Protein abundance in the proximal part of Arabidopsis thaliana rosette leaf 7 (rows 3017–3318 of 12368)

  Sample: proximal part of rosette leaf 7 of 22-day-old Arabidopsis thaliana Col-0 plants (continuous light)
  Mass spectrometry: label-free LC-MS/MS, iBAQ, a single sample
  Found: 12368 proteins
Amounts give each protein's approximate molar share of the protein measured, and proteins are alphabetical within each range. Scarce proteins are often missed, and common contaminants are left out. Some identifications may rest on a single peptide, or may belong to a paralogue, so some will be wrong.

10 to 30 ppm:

| gene name | protein name |
| --- | --- |
| AAE5 | Probable acyl-activating enzyme 5, peroxisomal |
| AAPT2 | Choline/ethanolaminephosphotransferase 2 |
| ABCG11 | ABC transporter G family member 11 |
| ACA1 | Calcium-transporting ATPase 1 |
| ACCT1 | Acetyl-CoA acetyltransferase 1 |
| ADF4 | Actin-depolymerizing factor 4 |
| AGD9 | Probable ADP-ribosylation factor GTPase-activating protein AGD9 |
| AHA2 | ATPase 2, plasma membrane-type |
| AIG2LB | AIG2-like protein B |
| AK1 | Aspartokinase 1, chloroplastic |
| ALY3 | THO complex subunit 4C |
| APL2 | Glucose-1-phosphate adenylyltransferase large subunit 2, chloroplastic |
| APL3 | Glucose-1-phosphate adenylyltransferase large subunit 3, chloroplastic |
| APS3 | ATP-sulfurylase 3, chloroplastic |
| APX6 | Putative L-ascorbate peroxidase 6 |
| APY2 | Apyrase 2 |
| ARL8B | ADP-ribosylation factor-like protein 8b |
| ARP7 | Actin-related protein 7 |
| At1g02360 | Glycoside hydrolase family 19 catalytic domain-containing protein |
| At1g02816 | Uncharacterized protein |
| At1g05270 | (thale cress) hypothetical protein |
| At1g09870 | Multiple inositol polyphosphate phosphatase 1 |
| At1g13820 | Alpha/beta-Hydrolases superfamily protein |
| At1g14650 | Probable splicing factor 3A subunit 1 |
| At1g16000 | GAG1At protein |
| At1g21080 | At1g21080/T22I11_9 |
| At1g22510 | E3 ubiquitin-protein ligase RNF170 |
| At1g23100 | Protein groES |
| At1g23180 | ARM repeat superfamily protein |
| At1g28140 | F3H9.20 protein |
| At1g28350 | Tyrosine--tRNA ligase 2, cytoplasmic |
| At1g32160 | At1g32160/F3C3_6 |
| At1g51060 | Probable histone H2A.1 |
| At1g53430 | Probable LRR receptor-like serine/threonine-protein kinase At1g53430 |
| At1g53760 | (thale cress) hypothetical protein |
| At1g64330 | At1g64330 |
| At1g64430 | AT1G64430 protein |
| At1g64500 | F1N19.7 |
| At1g67950 | RRM domain-containing protein |
| At1g69030 | BSD domain-containing protein |
| At1g70650 | Uncharacterized protein |
| At1g73180 | Eukaryotic translation initiation factor 2A |
| At1g75460 | ATP-dependent protease La (LON) domain protein |
| At1g77122 | At1g77122 |
| At1g78150 | (thale cress) hypothetical protein |
| At2g01600 | Putative clathrin assembly protein At2g01600 |
| At2g02400 | NAD(P)-binding Rossmann-fold superfamily protein |
| At2g17972 | Expressed protein |
| At2g18990 | Thioredoxin domain-containing protein 9 homolog |
| At2g21480 | Probable receptor-like protein kinase At2g21480 |
| At2g23090 | Uncharacterized protein At2g23090 |
| At2g23390 | Uncharacterized protein |
| At2g25430 | Putative clathrin assembly protein At2g25430 |
| At2g29300 | Tropinone reductase homolog At2g29300 |
| AT2G30000 |  |
| At2g32580 | Transmembrane protein, putative (DUF1068) |
| At2g32640 | Uncharacterized protein At2g32640 |
| At2g43180 | Phosphoenolpyruvate carboxylase family protein |
| At2g44230 | At2g44230/F4I1.4 |
| At2g44360 | Ecotropic viral integration site protein |
| At2g44870 | Expressed protein |
| At2g47380 | Probable cytochrome c oxidase subunit 5C-1 |
| At3g01060 | Lysine-tRNA ligase |
| At3g02320 | tRNA (guanine(26)-N(2))-dimethyltransferase 2 |
| At3g02740 | Peptidase A1 domain-containing protein |
| At3g02900 | Low-density receptor-like protein |
| At3g03270 | (thale cress) hypothetical protein |
| At3g03330 | AT3g03330/T21P5_25 |
| At3g05280 | Protein YIP |
| At3g07300 | Translation initiation factor eIF2B subunit beta |
| At3g07640 | (thale cress) hypothetical protein |
| At3g10840 | Alpha/beta-Hydrolases superfamily protein |
| At3g14920 | Peptide N-acetyl-beta-D-glucosaminyl asparaginase amidase A N-terminal domain-containing protein |
| At3g18050 | (thale cress) hypothetical protein |
| AT3G24200 |  |
| At3g44380 | Water stress and hypersensitive response domain-containing protein |
| At3g45050 | At3g45050 |
| At3g47000 | Glycosyl hydrolase family protein |
| At3g52760 | Protein YIP |
| At3g53560 | Uncharacterized protein |
| At3g54440 | beta-galactosidase |
| At3g61080 | Protein-ribulosamine 3-kinase, chloroplastic |
| At3g61200 | Thioesterase domain-containing protein |
| At3g62560 | small monomeric GTPase |
| At4g00090 | AT4g00090/F6N15_8 |
| At4g01130 | GDSL esterase/lipase At4g01130 |
| At4g03200 | Uncharacterized protein At4g03200 |
| At4g12590 | ER membrane protein complex subunit 3 |
| At4g13350 | Uncharacterized protein AT4g13350 |
| At4g14100 | Uncharacterized protein At4g14100 |
| At4g14360 | Probable methyltransferase PMT3 |
| At4g18465 | Probable pre-mRNA-splicing factor ATP-dependent RNA helicase DEAH9 |
| At4g22360 | SWIB complex BAF60b domain-containing protein |
| AT4G22720 |  |
| At4g26620 | Sucrase-like protein |
| At4g27640 | AT4G27640 protein |
| At4g27850 | Glycine-rich protein family |
| At4g28100 | Uncharacterized GPI-anchored protein At4g28100 |
| AT4G29260 |  |
| At4g32130 | ER membrane protein complex subunit 7 homolog |
| At4g34500 | Probable receptor-like serine/threonine-protein kinase At4g34500 |
| At4g36945 | PI-PLC X domain-containing protein At5g67130 |
| AT4G38350 |  |
| At5g03900 | Uncharacterized protein At5g03900, chloroplastic |
| At5g04885 | Uncharacterized protein At5g04885 |
| At5g05960 | AT5G05960 protein |
| At5g06830 | CDK5RAP3 protein homolog |
| At5g07830 | Heparanase-like protein 1 |
| At5g13720 | Uncharacterized protein At5g13720 |
| At5g15640 | Mitochondrial substrate carrier family protein |
| AT5G15802 |  |
| At5g16150 | Plastidic glucose transporter 4 |
| AT5G16550 |  |
| At5g19485 | Translation initiation factor eIF2B subunit gamma |
| At5g20160 | H/ACA ribonucleoprotein complex subunit 2 |
| At5g27430 | Signal peptidase complex subunit 3B |
| At5g38990 | Probable receptor-like protein kinase At5g38990 |
| At5g41050 | (thale cress) hypothetical protein |
| At5g42220 | AT5g42220/K5J14_2 |
| At5g46070 | Uncharacterized protein At5g46070 |
| At5g46580 | Pentatricopeptide repeat-containing protein At5g46580, chloroplastic |
| At5g57170 | L-dopachrome isomerase |
| At5g58090 | Glucan endo-1,3-beta-glucosidase 6 |
| At5g58800 | Probable NAD(P)H dehydrogenase (quinone) FQR1-like 3 |
| At5g59870 | Probable histone H2A.7 |
| At5g62840 | Phosphoglycerate mutase family protein |
| ATEXO70D2 |  |
| BBD1 | Bifunctional nuclease 1 |
| BGAL10 | Beta-galactosidase 10 |
| BGLU31 | Beta-glucosidase 31 |
| BRO1 | Vacuolar-sorting protein BRO1 |
| BSK7 | Serine/threonine-protein kinase BSK7 |
| CAND7 | Protein CANDIDATE G-PROTEIN COUPLED RECEPTOR 7 |
| CBSX1 | CBS domain-containing protein CBSX1, chloroplastic |
| CCB3 | Protein COFACTOR ASSEMBLY OF COMPLEX C SUBUNIT B CCB3, chloroplastic |
| CESA3 | Cellulose synthase A catalytic subunit 3 [UDP-forming] |
| CKL2 | Casein kinase 1-like protein 2 |
| CLPC2 | Chaperone protein ClpC2, chloroplastic |
| CML10 | Calmodulin-like protein 10 |
| COG0212 | 5-formyltetrahydrofolate cyclo-ligase-like protein COG0212 |
| CPK21 | Calcium-dependent protein kinase 21 |
| CPK29 | Calcium-dependent protein kinase 29 |
| CPK5 | Calcium-dependent protein kinase 5 |
| CPSF73-I | Cleavage and polyadenylation specificity factor subunit 3-I |
| CRK10 | Cysteine-rich receptor-like protein kinase 10 |
| CS26 | S-sulfo-L-cysteine synthase (O-acetyl-L-serine-dependent), chloroplastic |
| CYP19-2 | Peptidyl-prolyl cis-trans isomerase CYP19-2 |
| CYP98A3 | Cytochrome P450 98A3 |
| DABB1 | Stress-response A/B barrel domain-containing protein DABB1 |
| DCP5 | Protein decapping 5 |
| DEGP7 | Protease Do-like 7 |
| DELTA-OAT | Ornithine aminotransferase, mitochondrial |
| DGK3 | Diacylglycerol kinase 3 |
| DRP3B | Dynamin-related protein 3B |
| DSK2A | Ubiquitin domain-containing protein DSK2a |
| EMB2001 | GTP-binding protein At2g22870 |
| EPSIN2 | Clathrin interactor EPSIN 2 |
| ERDJ2A | DnaJ protein ERDJ2A |
| ETFB | Electron transfer flavoprotein subunit beta, mitochondrial |
| EXL4 | Protein EXORDIUM-like 4 |
| EXO70A1 | Exocyst complex component EXO70A1 |
| FCA | Flowering time control protein FCA |
| FIS1A | Mitochondrial fission 1 protein A |
| FKBP17-1 | Peptidyl-prolyl cis-trans isomerase FKBP17-1, chloroplastic |
| FMOGS-OX1 | Flavin-containing monooxygenase FMO GS-OX1 |
| FTIP4 | FT-interacting protein 4 |
| FTSH12 | ATP-dependent zinc metalloprotease FTSH 12, chloroplastic |
| FTSH9 | ATP-dependent zinc metalloprotease FTSH 9, chloroplastic |
| FUC95A | Alpha-L-fucosidase 2 |
| G6PD5 | Glucose-6-phosphate 1-dehydrogenase 5, cytoplasmic |
| GALAK | Galacturonokinase |
| GAT1 | Thioredoxin M3, chloroplastic |
| GAUT9 | Probable galacturonosyltransferase 9 |
| GB210 | Nuclear pore complex protein GP210 |
| GEM | GLABRA2 expression modulator |
| GLCNAC1PUT1 | UDP-N-acetylglucosamine diphosphorylase 1 |
| GLY1 | Glycerol-3-phosphate dehydrogenase [NAD(+)] 2, chloroplastic |
| GSNAP | Gamma-soluble NSF attachment protein |
| HEMA2 | Glutamyl-tRNA reductase 2, chloroplastic |
| HIPP39 | Heavy metal-associated isoprenylated plant protein 39 |
| HISN3 | 1-(5-phosphoribosyl)-5-[(5-phosphoribosylamino)methylideneamino] imidazole-4-carboxamide isomerase HISN3, chloroplastic |
| HMGCL | Hydroxymethylglutaryl-CoA lyase, mitochondrial |
| IMPA4 | Importin subunit alpha-4 |
| IPS3 | Probable inositol 3-phosphate synthase isozyme 3 |
| ISA1 | Isoamylase 1, chloroplastic |
| ISA2 | Isoamylase 2, chloroplastic |
| ISU1 | Iron-sulfur cluster assembly protein 1 |
| JAL5 | Jacalin-related lectin 5 |
| KEA3 | K(+) efflux antiporter 3, chloroplastic |
| KINB1 | SNF1-related protein kinase regulatory subunit beta-1 |
| LCAT3 | Phospholipase A(1) LCAT3 |
| LESV | Protein LIKE EARLY STARVATION, chloroplastic |
| LIP1 | Lipoyl synthase, mitochondrial |
| LIP1P | Lipoyl synthase, chloroplastic |
| LLG1 | GPI-anchored protein LLG1 |
| LON1 | Lon protease homolog 1, mitochondrial |
| LPA2 | Protein LPA2 |
| LPAT2 | 1-acyl-sn-glycerol-3-phosphate acyltransferase 2 |
| LRR-RLK | Probable leucine-rich repeat receptor-like serine/threonine-protein kinase At3g14840 |
| LSM6A | Sm-like protein LSM6A |
| MAM3 | Methylthioalkylmalate synthase 3, chloroplastic |
| MAP1A | Methionine aminopeptidase 1A |
| MCCB | Methylcrotonoyl-CoA carboxylase beta chain, mitochondrial |
| MIK2 | MDIS1-interacting receptor like kinase 2 |
| MRL1 | Pentatricopeptide repeat-containing protein MRL1, chloroplastic |
| MSR1 | Protein MANNAN SYNTHESIS-RELATED 1 |
| MSRB3 | Peptide methionine sulfoxide reductase B3 |
| NDB2 | External alternative NAD(P)H-ubiquinone oxidoreductase B2, mitochondrial |
| NFYC9 | Nuclear transcription factor Y subunit C-9 |
| NPF8.3 | Protein NRT1/ PTR FAMILY 8.3 |
| NUDT14 | Nudix hydrolase 14, chloroplastic |
| NUDT19 | Nudix hydrolase 19, chloroplastic |
| NUP50A | Nuclear pore complex protein NUP50A |
| NUP98A | Nuclear pore complex protein NUP98A |
| OEP21B | Outer envelope pore protein 21B, chloroplastic |
| OR | Protein ORANGE, chloroplastic |
| P4H10 | Probable prolyl 4-hydroxylase 10 |
| P5CSA | Delta-1-pyrroline-5-carboxylate synthase A |
| PAHX | Phytanoyl-CoA dioxygenase |
| PAM71 | Protein PAM71, chloroplastic |
| PATL6 | Patellin-6 |
| PCR10 | Protein PLANT CADMIUM RESISTANCE 10 |
| PDCB3 | PLASMODESMATA CALLOSE-BINDING PROTEIN 3 |
| PDIL2-2 | Protein disulfide-isomerase like 2-2 |
| PER71 | Peroxidase 71 |
| PEX14 | Peroxisomal membrane protein PEX14 |
| PGDH2 | D-3-phosphoglycerate dehydrogenase 2, chloroplastic |
| PME35 | Probable pectinesterase/pectinesterase inhibitor 35 |
| PME61 | Probable pectinesterase/pectinesterase inhibitor 61 |
| PMRT15 | Protein arginine N-methyltransferase 1.5 |
| PP2AB1 | Serine/threonine protein phosphatase 2A 55 kDa regulatory subunit B alpha isoform |
| PRMT14 | Probable histone-arginine methyltransferase 1.4 |
| PRP39-1 | Pre-mRNA-processing factor 39-1 |
| PRS5 | Ribose-phosphate pyrophosphokinase 5, chloroplastic |
| PSD3 | Phosphatidylserine decarboxylase proenzyme 3 |
| PTAC14 | Protein PLASTID TRANSCRIPTIONALLY ACTIVE 14 |
| PTAC2 | Pentatricopeptide repeat-containing protein At1g74850, chloroplastic |
| PTI12 | PTI1-like tyrosine-protein kinase 2 |
| PUB1 | Probable ubiquitin conjugation factor E4 |
| PUB25 | U-box domain-containing protein 25 |
| PUMY | Pseudouridine-5'-phosphate glycosidase |
| PVA41 | Vesicle-associated protein 4-1 |
| PYG7 | Tetratricopeptide repeat domain-containing protein PYG7, chloroplastic |
| PYRD | Dihydroorotate dehydrogenase (quinone), mitochondrial |
| RALF23 | Rapid alkalinization factor 23 |
| RBSK | Ribokinase |
| RD19C | Probable cysteine protease RD19C |
| RGGA | RGG repeats nuclear RNA binding protein A |
| RH8 | DEAD-box ATP-dependent RNA helicase 8 |
| RHIP1 | RGS1-HXK1-interacting protein 1 |
| RNP1 | Heterogeneous nuclear ribonucleoprotein 1 |
| RPL10A | Large ribosomal subunit protein uL16z |
| RPL10AC | Large ribosomal subunit protein uL1x |
| RPL26B | Large ribosomal subunit protein uL24y |
| RPP0C | Large ribosomal subunit protein uL10x |
| RRA3 | Arabinosyltransferase RRA3 |
| S40-1 | Protein S40-1 |
| SAD2 | Importin beta-like SAD2 |
| SDC | Serine decarboxylase |
| SDR2b | Short-chain dehydrogenase/reductase 2b |
| SE | Serrate RNA effector molecule |
| SIP1-1 | Aquaporin SIP1-1 |
| SNF4 | Sucrose nonfermenting 4-like protein |
| SNX1 | Sorting nexin 1 |
| SOT11 | Cytosolic sulfotransferase 11 |
| SRK2A | Serine/threonine-protein kinase SRK2A |
| SRK2G | Serine/threonine-protein kinase SRK2G |
| SRP-54C | Signal recognition particle subunit SRP54 3 |
| SS3 | Starch synthase 3, chloroplastic/amyloplastic |
| SSL5 | Protein STRICTOSIDINE SYNTHASE-LIKE 5 |
| STT3B | Dolichyl-diphosphooligosaccharide--protein glycosyltransferase subunit STT3B |
| SYP132 | Syntaxin-132 |
| SYT5 | Synaptotagmin-5 |
| TDX | TPR repeat-containing thioredoxin TDX |
| TET8 | Tetraspanin-8 |
| TGD3 | Protein TRIGALACTOSYLDIACYLGLYCEROL 3, chloroplastic |
| TIM50 | Mitochondrial import inner membrane translocase subunit TIM50 |
| TMN8 | Transmembrane 9 superfamily member 8 |
| TOM20-2 | Mitochondrial import receptor subunit TOM20-2 |
| TPS5 | Alpha,alpha-trehalose-phosphate synthase [UDP-forming] 5 |
| TRM112A | Multifunctional methyltransferase subunit TRM112 homolog A |
| TTG1 | Protein TRANSPARENT TESTA GLABRA 1 |
| UBA2C | UBP1-associated protein 2C |
| UBC30 | Ubiquitin-conjugating enzyme E2 30 |
| UFD1 |  |
| UGT71B7 | UDP-glycosyltransferase 71B7 |
| UGT71C5 | UDP-glycosyltransferase 71C5 |
| UGT74F2 | UDP-glycosyltransferase 74F2 |
| UGT75B1 | UDP-glycosyltransferase 75B1 |
| UGT76E11 | UDP-glycosyltransferase 76E11 |
| UGT85A2 | UDP-glycosyltransferase 85A2 |
| UGT89A2 | UDP-glycosyltransferase 89A2 |
| VAMP714 | Vesicle-associated membrane protein 714 |
| VCL1 | Protein VACUOLELESS1 |
| VHA-a2 | V-type proton ATPase subunit a2 |
| VPS11 | Vacuolar protein-sorting-associated protein 11 homolog |
| VPS33 | Vacuolar protein-sorting-associated protein 33 homolog |
| WAK1 | Wall-associated receptor kinase 1 |
| WCRKC1 | Thioredoxin-like 3-1, chloroplastic |
| XI-K | Myosin-17 |
| YBEY | Endoribonuclease YBEY, chloroplastic |
| Z-ISO | 15-cis-zeta-carotene isomerase, chloroplastic |